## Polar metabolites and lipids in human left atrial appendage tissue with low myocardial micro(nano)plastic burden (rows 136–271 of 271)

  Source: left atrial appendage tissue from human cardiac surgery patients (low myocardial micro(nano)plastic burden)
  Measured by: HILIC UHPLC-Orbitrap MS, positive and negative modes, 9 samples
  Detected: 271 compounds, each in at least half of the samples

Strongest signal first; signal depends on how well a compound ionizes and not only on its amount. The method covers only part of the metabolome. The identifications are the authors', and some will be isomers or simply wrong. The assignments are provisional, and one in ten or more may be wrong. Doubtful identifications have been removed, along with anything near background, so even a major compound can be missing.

| Rank | Compound | Found in |
| --- | --- | --- |
| 136 | Glu-Arg | 9/9 |
| 137 | Fumaric acid | 9/9 |
| 138 | Phe-Leu or Leu-Phe | 9/9 |
| 139 | Leu-Met | 9/9 |
| 140 | 1,5-Anhydroglucitol | 9/9 |
| 141 | CAR 12:0 | 9/9 |
| 142 | Glutathione | 9/9 |
| 143 | N6,N6,N6-Trimethyllysine | 9/9 |
| 144 | Myristoleic acid | 9/9 |
| 145 | Pentadecanoic acid | 9/9 |
| 146 | Ornithine | 9/9 |
| 147 | 4-Hydroxyproline | 9/9 |
| 148 | Glycerol 3-phosphate | 9/9 |
| 149 | Aspartic acid | 9/9 |
| 150 | PS 18:0_18:1 | 9/9 |
| 151 | TG 18:1_18:1_18:1 | 9/9 |
| 152 | PS 18:0_18:2 | 9/9 |
| 153 | LPC O-18:0 | 9/9 |
| 154 | SM 32:1;O2 | 9/9 |
| 155 | Hippuric acid | 9/9 |
| 156 | Thymine | 9/9 |
| 157 | Ile-Pro | 9/9 |
| 158 | Hypotaurine | 9/9 |
| 159 | Glycerophosphoethanolamine | 9/9 |
| 160 | Trimethylamine N-oxide | 9/9 |
| 161 | Thiamine | 9/9 |
| 162 | CAR 10:0 | 9/9 |
| 163 | 3-Hydroxy-3-methylglutaric acid | 9/9 |
| 164 | Lys-Ala | 9/9 |
| 165 | LPS 18:0 | 9/9 |
| 166 | Deoxyinosine | 9/9 |
| 167 | Nicotinamide | 9/9 |
| 168 | N6-Acetyllysine | 9/9 |
| 169 | 5'-Methylthioadenosine | 9/9 |
| 170 | Lys-Val | 9/9 |
| 171 | 3-Aminoisobutyric acid | 9/9 |
| 172 | Serine | 9/9 |
| 173 | LPE 22:5 | 9/9 |
| 174 | Leu-Gln | 9/9 |
| 175 | Lys-Leu | 9/9 |
| 176 | Methylimidazoleacetic acid | 9/9 |
| 177 | GMP | 9/9 |
| 178 | Leu-Gly | 9/9 |
| 179 | 1-Methylhistidine | 9/9 |
| 180 | Met-Val | 9/9 |
| 181 | His-His | 9/9 |
| 182 | Asparagine | 9/9 |
| 183 | PC P-16:0_18:1 | 9/9 |
| 184 | Pyrophosphate | 9/9 |
| 185 | Propionic acid | 9/9 |
| 186 | Lys-Pro | 9/9 |
| 187 | Ala-Ala | 9/9 |
| 188 | Cer 18:1;O2/18:0 | 9/9 |
| 189 | Val-Ala | 9/9 |
| 190 | Ile-Gln | 9/9 |
| 191 | Leu-Glu | 9/9 |
| 192 | Pro-Hyp | 9/9 |
| 193 | S-Adenosylhomocysteine | 9/9 |
| 194 | LPE 22:4 | 9/9 |
| 195 | ADP | 9/9 |
| 196 | Phenylacetic acid | 9/9 |
| 197 | 3-Phosphoglyceric acid | 9/9 |
| 198 | CDP-choline | 9/9 |
| 199 | Lys-Asn | 9/9 |
| 200 | Glu-Lys | 9/9 |
| 201 | Uric acid | 9/9 |
| 202 | Pseudouridine | 9/9 |
| 203 | Gly-Leu | 9/9 |
| 204 | Cysteine-glutathione disulfide | 9/9 |
| 205 | Glutathione disulfide | 9/9 |
| 206 | N-Acetylalanine | 9/9 |
| 207 | Deoxyuridine | 9/9 |
| 208 | PI 18:0_20:4 | 9/9 |
| 209 | LPI 20:4 | 9/9 |
| 210 | Pipecolic acid | 9/9 |
| 211 | Acetylglycine | 9/9 |
| 212 | Indolelactic acid | 9/9 |
| 213 | Gln-Lys | 9/9 |
| 214 | Kynurenine | 9/9 |
| 215 | UMP | 9/9 |
| 216 | Lys-Gly | 9/9 |
| 217 | Ile-Tyr | 9/9 |
| 218 | Gly-Val | 9/9 |
| 219 | Glycine | 9/9 |
| 220 | CDP-ethanolamine | 9/9 |
| 221 | Ala-Gln | 9/9 |
| 222 | N-Acetylglucosamine 6-phosphate | 9/9 |
| 223 | Ser-Gly | 9/9 |
| 224 | LPI 18:0 | 9/9 |
| 225 | Met-Pro | 9/9 |
| 226 | Thr-Leu | 9/9 |
| 227 | Gln-Ala | 9/9 |
| 228 | LPI 18:2 | 9/9 |
| 229 | 3,4-Dihydroxyphenylacetic acid | 9/9 |
| 230 | gamma-Glu-Glu | 9/9 |
| 231 | Dihydroxyacetone phosphate | 9/9 |
| 232 | Ergothioneine | 9/9 |
| 233 | Met-Phe | 8/9 |
| 234 | Phe-Ala | 9/9 |
| 235 | His-Gln | 9/9 |
| 236 | Ile-Thr | 9/9 |
| 237 | Leu-Trp | 9/9 |
| 238 | Lys-Ile | 9/9 |
| 239 | Thr-Ala | 9/9 |
| 240 | Cytidine | 9/9 |
| 241 | UDP-N-acetylglucosamine | 9/9 |
| 242 | Phenylacetylglutamine | 9/9 |
| 243 | Leu-Lys | 9/9 |
| 244 | N1-Methyl-2-pyridone-5-carboxamide | 9/9 |
| 245 | N2-Acetylornithine | 9/9 |
| 246 | Glutarylcarnitine | 9/9 |
| 247 | N2,N2-Dimethylguanosine | 9/9 |
| 248 | Glu-Ala | 9/9 |
| 249 | Lys-Glu | 9/9 |
| 250 | Gln-Thr | 9/9 |
| 251 | Ser-Ala | 9/9 |
| 252 | Gly-Phe | 9/9 |
| 253 | Gly-His | 9/9 |
| 254 | cAMP | 9/9 |
| 255 | His-Val | 9/9 |
| 256 | Glu-Asp | 9/9 |
| 257 | Citrulline | 9/9 |
| 258 | Gly-Gly | 9/9 |
| 259 | Lys-Gln | 9/9 |
| 260 | Deoxycholic acid | 9/9 |
| 261 | His-Tyr | 9/9 |
| 262 | ATP | 9/9 |
| 263 | Gly-Arg | 9/9 |
| 264 | ADP-ribose | 9/9 |
| 265 | Thiamine pyrophosphate | 9/9 |
| 266 | LPI 18:1 | 9/9 |
| 267 | UDP | 9/9 |
| 268 | Glycocholic acid | 9/9 |
| 269 | Adenylosuccinic acid | 9/9 |
| 270 | GDP | 9/9 |
| 271 | NADP+ | 9/9 |